TG 18:1_38:7

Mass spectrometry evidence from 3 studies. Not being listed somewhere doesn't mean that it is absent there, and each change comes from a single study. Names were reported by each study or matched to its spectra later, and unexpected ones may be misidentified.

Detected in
- blood serum (Homo sapiens) — 1 study
- blood plasma (Homo sapiens) — 1 study
- EO771 cells (Mus musculus) — 1 study

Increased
- palmitoleic acid (5 µM, 2 days) vs DMSO — mouse EO771 breast cancer cells — 21x (n=3)